Lipids of mature Chenopodium quinoa seeds across hundreds of field-grown cultivars

Mature seeds were collected from a large panel of quinoa cultivars grown in one field season in Dubai and ground whole. Lipids were recovered in the organic phase of a methyl-tert-butyl-ether/methanol/water extraction and profiled by reverse-phase LC-MS in positive mode. Quinoa grain holds its storage oil as triacylglycerols, alongside membrane phospholipids, galactolipids of plastids and sphingolipids.

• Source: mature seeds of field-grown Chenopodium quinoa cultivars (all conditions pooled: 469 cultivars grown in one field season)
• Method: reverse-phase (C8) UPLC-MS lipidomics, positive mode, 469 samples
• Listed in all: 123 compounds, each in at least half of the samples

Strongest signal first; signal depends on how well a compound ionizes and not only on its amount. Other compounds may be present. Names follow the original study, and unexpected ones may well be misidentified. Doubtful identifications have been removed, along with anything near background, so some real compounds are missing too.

| rank | metabolite | seen in |
| --- | --- | --- |
| 1 | TG 54:6 | 469/469 |
| 2 | TG 52:4 | 469/469 |
| 3 | TG 54:5 | 469/469 |
| 4 | TG 54:7 | 469/469 |
| 5 | TG 52:3 | 469/469 |
| 6 | TG 54:4 | 469/469 |
| 7 | TG 52:5 | 469/469 |
| 8 | TG 50:2 | 469/469 |
| 9 | TG 54:3 | 469/469 |
| 10 | TG 52:2 | 469/469 |
| 11 | TG 58:5 | 469/469 |
| 12 | TG 58:4 | 469/469 |
| 13 | TG 54:8 | 469/469 |
| 14 | TG 56:5 | 469/469 |
| 15 | TG 56:3 | 469/469 |
| 16 | TG 56:4 | 469/469 |
| 17 | TG 58:6 | 469/469 |
| 18 | TG 58:3 | 469/469 |
| 19 | TG 50:3 | 469/469 |
| 20 | TG 50:1 | 469/469 |
| 21 | DG 36:4 | 469/469 |
| 22 | TG 56:2 | 469/469 |
| 23 | TG 56:6 | 469/469 |
| 24 | PC 36:5 | 469/469 |
| 25 | TG 60:4 | 469/469 |
| 26 | TG 54:2 | 469/469 |
| 27 | TG 52:6 | 469/469 |
| 28 | PC 34:2 | 469/469 |
| 29 | TG 60:5 | 469/469 |
| 30 | TG 58:2 | 469/469 |
| 31 | PC 36:4 | 469/469 |
| 32 | TG 60:3 | 469/469 |
| 33 | TG 58:7 | 469/469 |
| 34 | DG 36:3 | 469/469 |
| 35 | DG 36:5 | 469/469 |
| 36 | TG 60:6 | 469/469 |
| 37 | TG 50:5 | 469/469 |
| 38 | TG 52:1 | 469/469 |
| 39 | TG 56:7 | 469/469 |
| 40 | TG 56:1 | 469/469 |
| 41 | PC 34:1 | 469/469 |
| 42 | TG 54:9 | 469/469 |
| 43 | TG 60:2 | 469/469 |
| 44 | TG 54:1 | 469/469 |
| 45 | PC 36:6 | 469/469 |
| 46 | PC 36:3 | 469/469 |
| 47 | PE 36:4 | 469/469 |
| 48 | TG 48:1 | 469/469 |
| 49 | TG 58:1 | 469/469 |
| 50 | LPC 18:2 | 469/469 |
| 51 | DG 34:2 | 469/469 |
| 52 | TG 60:7 | 467/469 |
| 53 | TG 48:3 | 469/469 |
| 54 | PE 36:3 | 469/469 |
| 55 | PC 34:3 | 469/469 |
| 56 | Cer 18:1;O3/22:0;O | 469/469 |
| 57 | LPC 18:1 | 469/469 |
| 58 | TG 48:0 | 469/469 |
| 59 | Cer 18:1;O3/24:0;O | 469/469 |
| 60 | LPC 16:0 | 469/469 |
| 61 | DG 36:6 | 469/469 |
| 62 | DGDG 34:1 | 468/469 |
| 63 | TG 58:8 | 465/469 |
| 64 | DGDG 36:6 | 466/469 |
| 65 | PE 34:1 | 464/469 |
| 66 | HexCer 18:1;O3/24:0;O | 469/469 |
| 67 | HexCer 18:1;O3/22:0;O | 469/469 |
| 68 | DGDG 36:5 | 468/469 |
| 69 | TG 50:6 | 461/469 |
| 70 | TG 52:7 | 469/469 |
| 71 | PE 36:5 | 466/469 |
| 72 | PC 38:3 | 469/469 |
| 73 | TG 46:0 | 469/469 |
| 74 | LPE 18:2 | 468/469 |
| 75 | DG 34:3 | 463/469 |
| 76 | TG 46:2 | 463/469 |
| 77 | TG 50:0 | 469/469 |
| 78 | PC 38:4 | 463/469 |
| 79 | DGDG 34:3 | 466/469 |
| 80 | Cer 18:1;O3/24:0 | 469/469 |
| 81 | HexCer 18:1;O2/16:0;O | 469/469 |
| 82 | PE 36:2 | 456/469 |
| 83 | Cer 18:0;O3/24:0;O | 469/469 |
| 84 | TG 60:1 | 469/469 |
| 85 | PC 32:1 | 459/469 |
| 86 | Cer 18:0;O3/22:0;O | 469/469 |
| 87 | TG 52:0 | 469/469 |
| 88 | TG 46:1 | 469/469 |
| 89 | MGDG 36:5 | 464/469 |
| 90 | MGDG 36:4 | 449/469 |
| 91 | DGDG 36:2 | 461/469 |
| 92 | Cer 18:1;O3/22:0 | 469/469 |
| 93 | PC 32:0 | 445/469 |
| 94 | TG 56:0 | 469/469 |
| 95 | LPE 16:0 | 467/469 |
| 96 | DGDG 36:4 | 432/469 |
| 97 | HexCer 18:1;O3/24:1;O | 468/469 |
| 98 | LPC 18:3 | 464/469 |
| 99 | LPE 18:1 | 456/469 |
| 100 | PE 34:3 | 427/469 |
| 101 | Cer 18:1;O3/24:1;O | 469/469 |
| 102 | MGDG 36:6 | 462/469 |
| 103 | MGDG 34:2 | 406/469 |
| 104 | TG 44:2 | 383/469 |
| 105 | PC 34:4 | 437/469 |
| 106 | PC 36:1 | 415/469 |
| 107 | PC 36:2 | 381/469 |
| 108 | LPC 18:0 | 463/469 |
| 109 | DGDG 34:2 | 441/469 |
| 110 | DG 34:1 | 367/469 |
| 111 | LDGDG 18:2 | 459/469 |
| 112 | Cer 18:1;O3/16:0 | 442/469 |
| 113 | PE 36:6 | 362/469 |
| 114 | MGDG 36:3 | 409/469 |
| 115 | Cer 18:0;O3/22:0 | 463/469 |
| 116 | TG 58:0 | 401/469 |
| 117 | HexCer 18:1;O3/26:0;O | 437/469 |
| 118 | LDGDG 18:1 | 400/469 |
| 119 | Cer 18:1;O3/24:1 | 387/469 |
| 120 | TG 46:3 | 336/469 |
| 121 | PE 38:3 | 302/469 |
| 122 | HexCer 18:1;O3/16:0;O | 324/469 |
| 123 | TG 52:8 | 283/469 |

Triacylglycerols with 52 or 54 acyl carbons and several double bonds give the strongest signals, as expected for a seed whose storage oil is built mainly from C18 chains. The most intense non-storage lipids are DG 36:4 and the phosphatidylcholines PC 36:5 and PC 34:2. Different lipid classes ionize with different efficiency, so intensities are best compared within a class.